== Metabolites of Pacific oyster (Crassostrea gigas) oocytes in seawater, negative-mode LC-MS ==

Oocytes were taken from the minced mature gonads of female Pacific oysters and incubated for 30 minutes in clean seawater. They served as the unexposed controls in a study of norgestrel, a synthetic progestin found in polluted waters. Polar metabolites and lipids were extracted in methanol–water and profiled by reverse-phase LC-MS in negative ion mode.

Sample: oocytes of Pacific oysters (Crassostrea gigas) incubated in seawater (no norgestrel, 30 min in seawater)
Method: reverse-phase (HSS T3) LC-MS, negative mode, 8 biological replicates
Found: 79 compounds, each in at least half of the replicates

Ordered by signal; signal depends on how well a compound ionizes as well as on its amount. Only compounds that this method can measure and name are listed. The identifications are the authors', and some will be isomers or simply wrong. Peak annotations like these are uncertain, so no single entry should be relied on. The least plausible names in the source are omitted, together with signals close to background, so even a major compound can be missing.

Taurine
Glutamic acid
FA 22:6
FA 18:1
EPA
AMP
Palmitic acid
Aspartic acid
FA 20:4
Pantothenic acid
Lactic acid
3-Phosphoglyceric acid
Alanine
Tryptophan
FA 18:4
Citric acid
Nicotinamide
Glucose
LPE 16:0
ADP
FA 20:2
Malic acid
Glycine
2-Aminoadipic acid
LPE 20:5
GMP
Tyrosine
Fructose 6-phosphate
Heptadecanoic acid
LPC 16:0
Histidine
Proline
Arginine
Stearic acid
FA 16:1
IMP
LPE 22:6
UMP
FA 22:5
UDP-N-acetylglucosamine
Pentadecanoic acid
Serine
FA 18:2
Myristic acid
Glycerophosphoric acid
6-Phosphogluconic acid
NADP+
Glycerol 2-phosphate
Pyruvic acid
PC 16:0_22:6
Ribulose 5-phosphate
3-Hydroxybutyric acid
Inosine
Fructose 1,6-bisphosphate
Uracil
Glu-Tyr
Phosphoenolpyruvic acid
GDP
UDP-glucose
Adrenic acid
2-Hydroxyglutaric acid
2-Oxoadipic acid
Deoxyuridine
2-Aminoethylphosphonic acid
2-Oxoglutaric acid
Dihydroxyacetone phosphate
ADP-ribose
dAMP
Phenylalanine
GTP
UDP-galactose
GDP-mannose
Phosphate
FA 22:2
LPE 18:0
FMN
PC 18:0_22:6
PE 18:0_22:6
CMP

Taurine gives by far the strongest signal, which fits its role as a major free osmolyte in marine bivalves. Long-chain polyunsaturated fatty acids such as FA 22:6 (DHA), EPA and FA 20:4 rank high, as expected for lipid-rich eggs of a marine invertebrate. 2-Aminoethylphosphonic acid is a phosphonate known from molluscan tissues.